**Mouse fecal metabolites across pseudorabies virus infection, antibiotic depletion and fecal microbiota transplantation (positive ion mode)**

Feces were collected from uninfected mice, pseudorabies virus-infected mice, infected mice pretreated with antibiotics, and mice given antibiotics then a fecal microbiota transplant before infection, at 2 days after infection and, for transplanted mice, also at 14 days. Pseudorabies virus is a swine alphaherpesvirus that causes fatal neurological disease in mice; antibiotics deplete gut bacteria and the transplant aims to restore them.

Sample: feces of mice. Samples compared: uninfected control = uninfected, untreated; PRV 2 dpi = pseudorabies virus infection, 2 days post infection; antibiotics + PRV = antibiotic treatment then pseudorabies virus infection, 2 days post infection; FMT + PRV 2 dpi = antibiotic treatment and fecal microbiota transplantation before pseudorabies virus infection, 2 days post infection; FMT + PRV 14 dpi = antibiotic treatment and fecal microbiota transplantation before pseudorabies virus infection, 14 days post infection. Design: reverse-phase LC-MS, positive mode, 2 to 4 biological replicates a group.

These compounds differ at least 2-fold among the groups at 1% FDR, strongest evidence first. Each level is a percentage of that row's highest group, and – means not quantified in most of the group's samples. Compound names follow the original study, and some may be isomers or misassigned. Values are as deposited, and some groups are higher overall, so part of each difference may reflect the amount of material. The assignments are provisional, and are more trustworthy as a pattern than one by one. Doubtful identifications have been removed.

name	uninfected control	PRV 2 dpi	antibiotics + PRV	FMT + PRV 2 dpi	FMT + PRV 14 dpi
1-Methylnicotinamide	<1	<1	29	40	100
CAR 5:0	<1	6	100	60	38
Cholic acid	100	40	<1	12	18
N-Acetylgalactosamine	25	100	2	13	20
N-Acetylneuraminic acid	50	100	1	6	14
Daidzein	3	2	21	100	92
Glycitein	12	<1	27	100	64
LPC 22:6	2	9	100	8	7
N-Acetylputrescine	3	3	8	100	49
Ribose	100	30	3	27	36
LPC 20:4	3	4	100	5	5
LPC 20:3	5	13	100	9	11
Kynurenic acid	100	40	7	51	24
Bilirubin	80	16	4	24	100
Tyr-Leu	98	100	10	14	10
LPE 18:1	8	26	100	30	35
Cytidine	100	5	16	12	20
LPC 16:1	7	12	100	12	23
5-Hydroxyindoleacetic acid	100	29	15	79	53
LPC 18:2	29	17	100	40	53
Glycerophosphocholine	14	84	67	52	100
gamma-Glu-Phe	17	22	100	52	35
LPC 15:0	14	18	100	39	25
LPC 18:1	18	18	100	37	43
Indole-3-carboxaldehyde	62	22	43	100	67
LPC 14:0	17	23	100	18	25
Dimethylarginine	22	33	100	68	88
MG 16:0	42	100	32	26	27
LPE 16:0	26	39	100	50	40

Many lysophosphatidylcholines (LPC 14:0 to 22:6) peak in antibiotic-treated mice, and unconjugated cholic acid, which needs bacterial deconjugation, is highest in uninfected controls and lowest after antibiotics. The soy isoflavones daidzein and glycitein are highest in transplanted mice. Transplanted mice also received antibiotics, and the 14-day group has only two mice.